## TG 50:3

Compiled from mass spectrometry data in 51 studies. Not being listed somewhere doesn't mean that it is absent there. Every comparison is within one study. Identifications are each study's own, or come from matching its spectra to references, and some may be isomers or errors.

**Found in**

- blood plasma (Homo sapiens): 9 studies
- blood serum (Homo sapiens): 3 studies
- blood plasma (Mus musculus): 2 studies
- liver (Mus musculus): 2 studies
- young adult (Caenorhabditis elegans): 1 study
- adult (Caenorhabditis elegans): 1 study
- cultured cells (Chaetoceros tenuissimus): 1 study
- seed (Chenopodium album): 1 study
- seed (Chenopodium formosanum): 1 study
- seed (Chenopodium quinoa): 1 study
- head (Drosophila melanogaster): 1 study
- blood plasma (Gadus morhua): 1 study
- peripheral blood mononuclear cells (Homo sapiens): 1 study
- blood (Homo sapiens): 1 study
- Huh7 cells (Homo sapiens): 1 study
- aortic valve (Homo sapiens): 1 study
- HEK293T cells (Homo sapiens): 1 study
- skeletal muscle (Homo sapiens): 1 study
- heart left ventricle (Homo sapiens): 1 study
- neuroblastoma PDX-derived organoid cells (Homo sapiens): 1 study
- urine (Homo sapiens): 1 study
- breast milk (Homo sapiens): 1 study
- SH-SY5Y cells (Homo sapiens): 1 study
- saliva (Homo sapiens): 1 study
- THP-1 macrophages (Homo sapiens): 1 study
- esophageal squamous cell carcinoma cells (Homo sapiens): 1 study
- OVCAR-8 cells (Homo sapiens): 1 study
- monocyte-derived macrophages (Homo sapiens with Mycobacterium tuberculosis): 1 study
- embryonic fibroblasts (Mus musculus): 1 study
- gastrocnemius muscle (Mus musculus): 1 study
- C2C12 cells (Mus musculus): 1 study
- heart (Mus musculus): 1 study
- inner ear (Mus musculus): 1 study
- brown adipose tissue (Mus musculus): 1 study
- alveolar macrophages (Mus musculus): 1 study
- ovary (Mytilus edulis): 1 study
- testis (Mytilus edulis): 1 study
- left ventricle (Papio anubis): 1 study
- liver (Rattus norvegicus): 1 study
- cultured cells (Saccharomyces cerevisiae): 1 study
- leaf (Solanum lycopersicum): 1 study
- berry (Vitis vinifera): 1 study
- ocean water column (microbial community): 1 study

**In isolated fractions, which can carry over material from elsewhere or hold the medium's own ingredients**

- liver, microsomes (Gadus morhua): 1 study
- Huh7 cells, Golgi apparatus (Homo sapiens): 1 study
- blood plasma, very-low-density lipoproteins (Homo sapiens): 1 study

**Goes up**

- ob/ob vs wild type, both on high-fat diet, in blood plasma of male C57BL/6J background mice: 1.8-fold (n=9)
- day 7 thrombopoietin culture vs freshly isolated day 0, in megakaryocytes from bone marrow of C57BL/6J mice: 3.9-fold (n=3)
- ahp2,3,5 triple mutant vs wild type, without NaCl, in whole 11-day-old Arabidopsis thaliana seedlings grown on agar plates: 14-fold (n=5)
- arr1,10,12 triple mutant vs wild type, without NaCl, in whole 11-day-old Arabidopsis thaliana seedlings grown on agar plates: 4.1-fold (n=5)
- ahp2,3,5 triple mutant vs wild type, both 200 mM NaCl for 24 h, in whole 11-day-old Arabidopsis thaliana seedlings grown on agar plates: 8.1-fold (n=5)
- arr1,10,12 triple mutant vs wild type, both 200 mM NaCl for 24 h, in whole 11-day-old Arabidopsis thaliana seedlings grown on agar plates: 3.9-fold (n=5)

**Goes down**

- high-fat diet vs chow, wild type, in blood plasma of male C57BL/6J background mice: 2.7-fold (n=9)
- A769662 (8 h) vs DMSO, in SV40 large T-immortalized mouse embryonic fibroblasts: 2.3-fold (n=3)
- TOFA (8 h) vs DMSO, in SV40 large T-immortalized mouse embryonic fibroblasts: 4.3-fold (n=3)
- TOFA plus erastin vs erastin alone (8 h), in SV40 large T-immortalized mouse embryonic fibroblasts: 6.8-fold (n=3)
- OPC-163493 2 mg/kg/day (2 weeks) vs vehicle, both on a high-fat diet, in liver of high-fat-diet-fed Sprague Dawley rats: 2-fold (n=18)
- OPC-163493 4 mg/kg/day (2 weeks) vs vehicle, both on a high-fat diet, in liver of high-fat-diet-fed Sprague Dawley rats: 1.7-fold (n=18)

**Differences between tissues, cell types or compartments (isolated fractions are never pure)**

- ovary vs testis, in Mytilus edulis: 11-fold higher (n=43)